**Cyclic peptides (orbitides) in leaves of the Australian rainforest tree Melicope xanthoxyloides**

Leaves of Melicope xanthoxyloides, a rainforest tree of the citrus family (Rutaceae), were collected in the field in Queensland. The leaves were ground under liquid nitrogen and extracted with methanol and dichloromethane, and the peptides were purified by solid-phase extraction before nano-LC-MS/MS. Orbitides are small, head-to-tail cyclized peptides that are built from proteinogenic amino acids and lack disulfide bonds. Their sequences were read from fragmentation spectra, guided by precursor genes found by de novo transcriptomics and, for evolidine, by its known sequence.

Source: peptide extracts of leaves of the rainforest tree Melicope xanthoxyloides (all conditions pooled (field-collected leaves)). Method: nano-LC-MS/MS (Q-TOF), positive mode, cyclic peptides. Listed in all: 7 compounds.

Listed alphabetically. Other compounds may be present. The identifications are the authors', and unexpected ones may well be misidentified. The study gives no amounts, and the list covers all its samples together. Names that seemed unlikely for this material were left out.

Evolidine
Xanthoxycyclin A
Xanthoxycyclin B
Xanthoxycyclin C
Xanthoxycyclin D
Xanthoxycyclin E
Xanthoxycyclin F

The list holds evolidine (cyclo-SFLPVNL), the first cyclic peptide described from a plant, together with six related orbitides named xanthoxycyclins A to F. These peptides were found by targeting the masses expected from their precursor sequences, so the list covers the peptides that were sought and is not a survey of all leaf metabolites.